**SM 42:1**

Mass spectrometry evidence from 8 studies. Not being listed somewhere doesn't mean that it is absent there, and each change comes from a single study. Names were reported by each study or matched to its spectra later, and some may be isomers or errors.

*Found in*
• blood serum (Homo sapiens): 2 studies
• whole body (Anopheles coluzzii with Plasmodium falciparum): 1 study
• colorectal cancer organoids (Homo sapiens): 1 study
• blood plasma (Homo sapiens): 1 study
• blood plasma (Mus musculus): 1 study
• CD8-positive T cells (Mus musculus): 1 study
• liver (Rattus norvegicus): 1 study